# Lipids in immortalized mouse embryonic fibroblasts treated with erastin or vehicle

Mouse embryonic fibroblasts immortalized with SV40 large T antigen were given 2 µM erastin or DMSO vehicle for 8 hours, and their lipids were profiled by reverse-phase UPLC-MS in negative ion mode. Erastin blocks the cystine/glutamate antiporter system xc−, which depletes glutathione and leads to ferroptosis, a cell death driven by iron-dependent peroxidation of polyunsaturated phospholipids.

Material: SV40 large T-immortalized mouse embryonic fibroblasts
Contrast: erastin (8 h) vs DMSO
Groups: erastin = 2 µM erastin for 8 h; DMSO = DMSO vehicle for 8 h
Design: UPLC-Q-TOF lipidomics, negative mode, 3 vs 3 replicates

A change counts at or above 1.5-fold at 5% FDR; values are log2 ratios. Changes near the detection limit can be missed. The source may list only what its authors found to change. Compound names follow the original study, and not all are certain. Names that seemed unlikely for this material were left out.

Of 62 compounds compared, 3 were higher and none lower in “erastin” than in “DMSO”.

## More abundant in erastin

| Metabolite | Log2 fold change | Same direction in |
| --- | --- | --- |
| Cer 18:1;O2/24:0 | +0.9 | 3/3 |
| LPE 18:0 | +0.6 | 3/3 |
| FA 16:1 | +0.6 | 3/3 |

The species that rose under erastin were a very-long-chain ceramide (24:0), a saturated lysophosphatidylethanolamine (18:0) and a monounsaturated 16-carbon fatty acid, all by less than twofold. The position of the double bond in FA 16:1 is not resolved by this method.